# Effect of vitamin B12 limitation on sugar nucleotides and phosphates in Navicula pelliculosa under saturating light

The diatom Navicula (Fistulifera) pelliculosa CCMP 543 was grown under saturating light in medium either limited for or replete with cobalamin (vitamin B12). Cells were harvested in exponential phase and polar metabolites were measured by negative-mode HILIC mass spectrometry. This species does not strictly require B12, because it has a cobalamin-independent methionine synthase, but B12 supply can still shift its metabolism.

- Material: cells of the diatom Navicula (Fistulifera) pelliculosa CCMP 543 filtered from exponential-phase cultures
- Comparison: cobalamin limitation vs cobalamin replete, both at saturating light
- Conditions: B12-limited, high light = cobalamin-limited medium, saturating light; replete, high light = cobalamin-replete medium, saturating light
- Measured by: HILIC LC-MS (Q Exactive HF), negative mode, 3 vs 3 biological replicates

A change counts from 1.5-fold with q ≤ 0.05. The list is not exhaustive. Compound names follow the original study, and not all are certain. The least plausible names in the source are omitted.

Of 5 compounds tested, none was higher and 2 lower in “B12-limited, high light” than in “replete, high light”.

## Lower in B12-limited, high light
compound,factor,consistent_replicates
UDP-glucose,3.1×,3/3
Fructose 6-phosphate,1.8×,3/3

UDP-glucose and fructose 6-phosphate are lower in B12-limited cells. UDP-glucose is the activated glucose donor that diatoms use to build their storage glucan, chrysolaminarin.